N-Methyltaurine

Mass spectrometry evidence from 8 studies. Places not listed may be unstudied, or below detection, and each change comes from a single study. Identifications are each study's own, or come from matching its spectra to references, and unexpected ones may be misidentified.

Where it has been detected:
- blood plasma (Homo sapiens); 5 studies
- urine (Homo sapiens); 3 studies
- blood serum (Homo sapiens); 1 study

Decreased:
- ultra-processed diet vs unprocessed diet (2 weeks each, crossover) [urine (spot and 24-h) of adults in an inpatient feeding trial]: 3.4-fold (n=20)